Title: Effect of oral quercetin on metabolites in the lower esophagus of rats with reflux esophagitis (positive mode)

Rats with surgically induced reflux esophagitis were treated by gavage twice daily for 14 days with either quercetin (100 mg/kg), a dietary flavonol with antioxidant and anti-inflammatory activity, or saline. Lower esophageal tissue was profiled by untargeted LC-MS in positive mode.

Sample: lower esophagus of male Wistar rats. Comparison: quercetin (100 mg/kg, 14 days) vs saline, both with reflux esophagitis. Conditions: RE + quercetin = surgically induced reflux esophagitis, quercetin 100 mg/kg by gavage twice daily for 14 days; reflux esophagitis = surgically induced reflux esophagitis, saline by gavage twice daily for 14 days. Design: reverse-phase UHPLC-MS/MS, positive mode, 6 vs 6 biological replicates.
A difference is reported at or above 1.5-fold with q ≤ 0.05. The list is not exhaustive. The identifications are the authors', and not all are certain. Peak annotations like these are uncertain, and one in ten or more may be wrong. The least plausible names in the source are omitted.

Of 75 compounds compared, 3 were higher and 2 lower in “RE + quercetin” than in “reflux esophagitis”.

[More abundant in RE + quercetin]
LPC 22:5: 2.5-fold, 6/6 agree
LPC 20:3: 2-fold, 6/6 agree
LPC 20:4: 1.7-fold, 6/6 agree

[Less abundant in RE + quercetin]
IMP: 2-fold, 6/6 agree
LPE 18:0: 1.7-fold, 6/6 agree

Lysophosphatidylcholines carrying polyunsaturated chains (22:5, 20:3 and 20:4) are higher with quercetin, while IMP and LPE 18:0 are lower. The study had no quercetin-only group in healthy rats, so these shifts cannot be separated from a general easing of reflux injury.